Metabolites in salivary glands of untreated Aedes aegypti mosquitoes (positive ion mode)

This is the untreated baseline group from a study of mosquito salivary glands. Glands were dissected from Aedes aegypti that had received neither a dsRNA injection nor a blood meal, for comparison with glands after knockdown of the arylalkylamine N-acetyltransferase aaNAT1 and after blood feeding. Extracts were measured by targeted LC-MS/MS against a compound library built from untargeted screening of pooled samples.

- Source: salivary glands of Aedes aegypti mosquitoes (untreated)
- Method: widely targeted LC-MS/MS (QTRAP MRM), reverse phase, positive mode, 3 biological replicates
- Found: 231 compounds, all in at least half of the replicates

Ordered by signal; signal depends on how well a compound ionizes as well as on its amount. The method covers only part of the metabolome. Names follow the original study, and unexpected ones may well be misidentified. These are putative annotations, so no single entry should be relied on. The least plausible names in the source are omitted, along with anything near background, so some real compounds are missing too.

1. Proline
2. Cysteine
3. Methionine sulfoxide
4. NMN
5. Histidine
6. Cytidine
7. CAR 2:0
8. Phenylalanine
9. myo-Inositol or Fructose
10. Uracil
11. Arginine
12. Tyrosine
13. LPC 14:0
14. Valine
15. Sucrose
16. LPC 18:3
17. Serine
18. LPC 18:1
19. Nicotinic acid
20. Adenosine
21. IMP
22. Lysine
23. Gly-Phe
24. Riboflavin
25. Glycerophosphocholine
26. Glutamine
27. Asparagine
28. CAR 16:0
29. LPC 16:1
30. CMP
31. Pro-Ala
32. Pro-Trp
33. LPC 18:2
34. Spermidine
35. CAR 18:1
36. Phe-Gly
37. Pyroglutamic acid
38. GMP
39. Carnitine
40. Thiamine
41. Fructose 1,6-bisphosphate
42. Acetylglycine
43. Gly-Pro
44. Ile-Lys
45. CAR 16:1
46. Phe-Thr
47. Glu-Phe or Phe-Glu
48. Glu-His
49. Urea
50. Ile-Ile
51. Isoleucine
52. Lys-Leu
53. Glutamic acid
54. Gly-Lys
55. Phosphocholine
56. Leucine
57. 5'-Methylthioadenosine
58. Gln-Gly
59. MG 16:0
60. Val-Ile or Val-Leu
61. CAR 18:2
62. Tyr-Leu
63. Citrulline
64. Lys-Tyr
65. Hypoxanthine
66. Gly-Tyr
67. CAR 18:0
68. Tyr-Gly
69. Ser-Phe
70. Ser-Leu
71. Ile-Glu
72. Leu-Gly
73. Thr-Ile or Thr-Leu
74. Methionine
75. Pyridoxal
76. Leu-Ala
77. Pro-Glu
78. Ile-Thr
79. N6-Acetyllysine
80. CAR 14:0
81. Leu-Asp
82. 2-Aminoadipic acid
83. N-Acetylglutamic acid
84. Ser-Val
85. Adenine
86. S-Adenosylmethionine
87. Phe-Val
88. Pro-Asp
89. Choline
90. cAMP
91. Gly-Leu
92. Ile-Gln
93. Ornithine
94. Ile-Leu
95. Phe-Ile
96. CAR 3:0
97. Gly-Ile
98. Lys-Met
99. Lys-Phe
100. Pro-Ser
101. Nicotinamide
102. N-Acetylhistamine
103. gamma-Glu-Ala
104. Glu-Ser
105. LPE 14:0
106. Lys-Asp
107. LPC 16:0
108. Ser-Pro
109. Ala-Phe
110. Glu-Gly
111. Pro-Leu
112. Leu-Val
113. gamma-Glu-Cys
114. 3-Phosphoglyceric acid
115. Glutathione disulfide
116. Gly-Val
117. Phe-Lys
118. Deoxyadenosine
119. Ile-Ser
120. Pro-Lys
121. Ile-Asn
122. Pro-Gln
123. Octopamine
124. dAMP
125. N-Acetyltyrosine
126. Lys-Thr
127. CDP-choline
128. MG 18:2
129. Ile-Asp
130. Phe-Ala
131. Lys-Ser
132. Xanthosine 5'-monophosphate
133. 2-Aminobutyric acid
134. Guanine
135. Pro-Asn
136. Ala-Val
137. 1-Methylguanine
138. Glycine
139. ADP
140. Betaine
141. Glu-Glu
142. Phosphoenolpyruvic acid
143. Lys-Ile
144. Thr-Glu
145. Cholesterol
146. N-Acetylarginine
147. Val-Tyr
148. Phe-Met
149. Putrescine
150. Met-Gln
151. Deoxyguanosine
152. CAR 4:0
153. N-Acetylglucosamine
154. Val-Arg
155. Tyr-Ser
156. Phe-Asn
157. Tyr-Thr
158. N,N'-Diacetylchitobiose
159. Pro-Phe
160. Tyr-Glu
161. Lys-Val
162. S-Adenosylhomocysteine
163. Thr-Ser
164. Phe-His
165. Histamine
166. Pro-Arg
167. Glu-Leu
168. Thymine
169. Lys-Pro
170. Ser-Glu
171. Tyr-Pro
172. Leu-Phe
173. Tyr-Ala
174. Isoxanthopterin
175. Nicotinamide riboside
176. Phe-Asp
177. Phe-Tyr
178. Serotonin
179. CAR 5:0
180. Ser-Ser
181. gamma-Glu-Phe
182. N-Acetylmethionine
183. Thr-Thr
184. Val-His or His-Val
185. GABA
186. Fructose 6-phosphate
187. N,N',N''-Triacetylchitotriose
188. Thr-Asp
189. His-Pro
190. Leu-Met
191. 20-Hydroxyecdysone
192. dCMP
193. His-Tyr
194. N1-Acetylspermidine
195. Thr-Tyr
196. Tyr-Asn
197. Tyr-Tyr
198. Kynurenine
199. Ile-Met
200. Pro-Met
201. Tyr-Asp
202. Val-Glu
203. MG 18:1
204. Ser-Gln
205. Thymidine
206. N6-Methyladenosine or 1-Methyladenosine
207. Thiamine monophosphate
208. Phe-Phe
209. Met-Phe
210. Tyr-His
211. 5-Methyluridine
212. Guanidoacetic acid
213. N-Acetylaspartic acid
214. Trp-Ile
215. 5-Aminopentanoic acid
216. Dopamine
217. TG 14:0_18:1_18:1
218. Trp-Glu
219. Deoxycytidine
220. Gly-Thr
221. 1-Methyladenine
222. 2'-Deoxyinosine
223. Met-Tyr
224. Met-Met
225. Pro-Ile
226. Phe-Ser
227. Lys-Asn
228. Glu-Met
229. Gln-Phe
230. Met-Glu
231. Kynurenic acid

Proline ranks highest, which fits its role as an energy substrate in insect tissues. Free amino acids, many dipeptides and a series of acylcarnitines and lysophosphatidylcholines make up much of the list. Sucrose probably reflects the sugar diet of the mosquitoes.